## Metabolites annotated in plasma of people with schizophrenia by negative-mode reverse-phase LC-MS

Fasting blood plasma was collected from people with schizophrenia, both those who had not responded to adequate antipsychotic trials (treatment-resistant) and those who had. The samples were profiled by untargeted liquid chromatography-mass spectrometry on a reverse-phase column in negative ionization mode, which favours acidic compounds such as fatty acids, bile acids and sulfated conjugates. Compounds were annotated against spectral libraries and databases, and some names cover isomers the method cannot tell apart.

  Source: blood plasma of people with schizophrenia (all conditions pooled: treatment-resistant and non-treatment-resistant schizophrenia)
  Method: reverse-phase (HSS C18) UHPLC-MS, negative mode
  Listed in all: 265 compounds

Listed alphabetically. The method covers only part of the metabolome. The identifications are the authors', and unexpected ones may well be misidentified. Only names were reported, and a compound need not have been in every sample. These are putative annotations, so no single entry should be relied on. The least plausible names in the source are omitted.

  1,5-Anhydroglucitol
  1,7-Dimethyluric acid
  11-HETE
  12,13-DiHOME
  12-HETE
  12-Hydroxystearic acid
  13-HODE
  14-Hydroxymyristic acid
  15,16-DiHODE
  15-HETE
  16-Hydroxyhexadecanoic acid
  16alpha-Hydroxy-DHEA 3-sulfate
  2-Aminoadipic acid
  2-Aminobutyric acid
  2-Hydroxy-3-methylbutyric acid or 3-Hydroxy-3-methylbutyric acid
  2-Hydroxy-3-methylpentanoic acid
  2-Hydroxybutyric acid or 3-Hydroxybutyric acid
  2-Hydroxycapric acid
  2-Hydroxyglutaric acid
  2-Hydroxylauric acid
  2-Hydroxymyristic acid
  2-Hydroxyoctanoic acid
  2-Hydroxypalmitic acid
  2-Hydroxystearic acid
  2-Methylcitric acid
  2-Oxoglutaric acid
  21-Hydroxypregnenolone disulfate
  3,4-Dihydroxybutyric acid
  3-(3-Hydroxyphenyl)propanoic acid
  3-Carboxy-4-methyl-5-pentyl-2-furanpropanoic acid
  3-Decenoic acid
  3-Hydroxy-3-methylglutaric acid
  3-Hydroxycapric acid
  3-Hydroxydodecanoic acid
  3-Hydroxyhexadecanoic acid
  3-Hydroxyhippuric acid
  3-Hydroxymyristic acid
  3-Hydroxyoctanoic acid
  3-Hydroxypyridine sulfate
  3-Hydroxystearic acid
  3-Methyl-2-oxobutanoic acid
  3-Methyl-2-oxovaleric acid
  3-Methylglutaconic acid
  3-Oxo-4,6-choladienoic acid
  3-Oxotetradecanoic acid
  3beta-Hydroxy-5-cholestenoic acid
  4-Acetylphenol sulfate
  4-Ethylphenyl sulfate
  4-Hydroxyproline
  4-Methylcatechol sulfate
  4-Vinylphenol sulfate
  5-HETE
  5-Hydroxyindole sulfate
  5-Methyluridine
  5alpha-Androstane-3beta,17alpha-diol disulfate
  5alpha-Pregnane-3beta,20alpha-diol disulfate
  6-Hydroxyindole sulfate
  6-Oxopiperidine-2-carboxylic acid
  7-Hydroxyindole sulfate
  7alpha-Hydroxy-3-oxo-4-cholestenoic acid
  9,10-DiHOME
  9-Decenoic acid
  9-HODE
  Acetylglycine
  Alanine or Sarcosine
  Allopregnanolone sulfate
  alpha-Linolenic acid
  Androstenediol disulfate (tentative)
  Androsterone glucuronide
  Androsterone sulfate (tentative)
  Arachidic acid
  Arachidonic acid
  Arginine
  Ascorbic acid
  Asparagine
  Behenic acid
  Benzeneacetamide-4-O-sulfate
  Benzoic acid
  Bilirubin
  Bromotryptophan
  Butyrylglycine
  C-Mannosyl alanine
  C-Mannosyl tryptophan
  Capric acid
  Caproic acid
  Caprylic acid
  Capryloylglycine
  Catechol sulfate
  Chenodeoxycholic acid
  Cholesterol sulfate
  Cholic acid
  cis-Aconitic acid
  Citric acid
  Citrulline
  Corticosterone
  Cysteinylglycine disulfide
  Cystine
  Dehydroepiandrosterone sulfate
  Deoxycholic acid
  Deoxycholic acid (tentative)
  Desaminotyrosine
  Dihydrouridine
  Docosahexaenoic acid
  Docosapentaenoic acid (22:5n3)
  Docosapentaenoic acid (22:5n6)
  Dodecanedioic acid
  Eicosanedioic acid
  Enterolactone sulfate
  EPA
  Erucic acid
  Ethylparaben sulfate
  FA 10:1
  FA 12:1
  FA 13:0
  FA 14:1
  FA 16:2
  FA 17:1
  FA 20:1
  FA 20:2
  FA 20:3
  FA 22:2
  FA 24:6
  Formiminoglutamic acid
  Fumaric acid
  gamma-CEHC
  gamma-Glu-Gly
  gamma-Glu-His
  gamma-Glu-Phe
  gamma-Linolenic acid
  Gluconic acid
  Gluconolactone
  Glucose or myo-Inositol
  Glucuronic acid
  Glutaric acid
  Glycerol
  Glycerol 3-phosphate
  Glycochenodeoxycholic acid
  Glycochenodeoxycholic acid 3-glucuronide
  Glycochenodeoxycholic acid 3-sulfate
  Glycocholic acid
  Glycodeoxycholic acid
  Glycodeoxycholic acid 3-glucuronide
  Glycodeoxycholic acid 3-sulfate
  Glycohyocholic acid
  Glycolithocholic acid
  Glycoursodeoxycholic acid
  Glycoursodeoxycholic acid 3-sulfate
  Heptadecanoic acid
  Heptanoic acid
  Hexadecanedioic acid
  Hexadecenedioic acid
  Hexanoylglutamine
  Hexanoylglycine
  Hydrocinnamic acid
  Hydroxyisocaproic acid
  Hydroxypalmitic acid (tentative)
  Hydroxyphenyllactic acid
  Hyocholic acid
  Hypoxanthine
  Imidazolelactic acid
  Indoxyl sulfate
  Isoursodeoxycholic acid
  Isovalerylglycine
  Ketoleucine
  Lactic acid
  Lauric acid
  Leu-Glu
  Linoleic acid
  LPA 16:0
  LPA 18:1
  LPA 18:2
  LPA 20:4
  LPI 16:0
  LPI 18:0
  LPI 18:1
  LPI 18:2
  LPI 20:3
  LPI 20:4
  Lysine
  Malic acid
  Mannitol or Sorbitol
  Methoxycatechol sulfate
  Methyl 4-hydroxybenzoate sulfate
  Methylhexadecanoic acid
  Methylmyristic acid
  Methylpyrogallol sulfate
  Methylsuccinic acid
  Myristic acid
  Myristoleic acid
  N-Acetylaspartic acid
  N-Acetylisoleucine
  N-Acetylleucine
  N-Acetylmethionine
  N-Acetyltaurine
  N-Acetylthreonine
  N-Acetyltryptophan
  N-Acetylvaline
  N-Formylmethionine
  N-Oleoyl serine
  N-Palmitoyl serine
  N-Palmitoylglycine
  N1-Methyl-2-pyridone-5-carboxamide
  N5-Acetylornithine
  Nervonic acid
  Nonanoic acid
  O-Sulfotyrosine
  Octadecanedioic acid
  Octadecenedioic acid
  Oleic acid
  Ornithine
  p-Cresol glucuronide
  p-Cresol sulfate
  Palmitic acid
  Palmitoleic acid
  Palmitoylethanolamide
  Pantothenic acid
  Pentadecanoic acid
  Perfluorooctanesulfonic acid
  Perfluorooctanesulfonic acid (tentative)
  Perfluorooctanoic acid
  Phe-Leu
  Phe-Phe
  Phenol sulfate
  Phenylalanine
  Phenyllactic acid
  Phosphate
  Phytanic acid
  Pregnanediol disulfate
  Pregnanediol glucuronide
  Pregnanediol monosulfate
  Pregnanediol sulfate (tentative)
  Pregnanolone sulfate
  Pregnenolone sulfate
  Proline
  Propylparaben sulfate
  Pyruvic acid
  Ribonic acid or Xylonic acid
  Ribose
  S-Adenosylhomocysteine
  S-Methylcysteine
  S-Sulfocysteine
  Salicyluric acid
  Serine
  Stearic acid
  Stearidonic acid
  Succinic acid
  Sulfate
  Sulfolithocholylglycine
  Taurochenodeoxycholic acid
  Taurocholic acid
  Taurodeoxycholic acid
  Tauroursodeoxycholic acid
  Tetradecanedioic acid
  Threonic acid
  Threonine
  Thymidine
  Thyroxine
  Tricosanoic acid
  Undecanoic acid
  Uridine
  Ursodeoxycholic acid
  Valeric acid
  Valerylglycine
  Valine
  Xanthine

Negative mode picks up many free and hydroxylated fatty acids, glycine- and taurine-conjugated bile acids, and sulfated steroids such as DHEA sulfate and pregnenolone sulfate. Gut-microbial cometabolites like p-cresol sulfate, indoxyl sulfate and phenol sulfate also appear. Exposure compounds are present as well, including perfluorinated acids and paraben sulfates, along with diet-derived lignan and polyphenol conjugates.